cGMP

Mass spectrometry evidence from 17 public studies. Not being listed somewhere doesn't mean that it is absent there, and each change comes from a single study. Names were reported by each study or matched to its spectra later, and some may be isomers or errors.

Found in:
* urine (Homo sapiens) — 6 studies
* L4/young adult (Caenorhabditis elegans) — 1 study
* intestine (Ctenopharyngodon idella) — 1 study
* feces (Gallus gallus) — 1 study
* mycelium (Kitasatospora aureofaciens) — 1 study
* cultured cells (Microcystis aeruginosa) — 1 study
* heart (Mus musculus) — 1 study
* heart ventricle (Mus musculus) — 1 study
* cultured cells (Pseudomonas protegens) — 1 study
* cultured cells (Pseudomonas umsongensis) — 1 study
* glandular trichome (Solanum habrochaites) — 1 study
* glandular trichome (Solanum lycopersicum) — 1 study
* feces (Taeniopygia guttata) — 1 study

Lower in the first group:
* pvdA deletion vs wild type, both grown with 2.0 mg/L cadmium — cells of Pseudomonas umsongensis strain CR14 — 1.5× (n=6)

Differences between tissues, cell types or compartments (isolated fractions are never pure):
* glandular trichomes vs leaves, S. habrochaites LA1777 — Solanum habrochaites — 3.4× higher (n=3)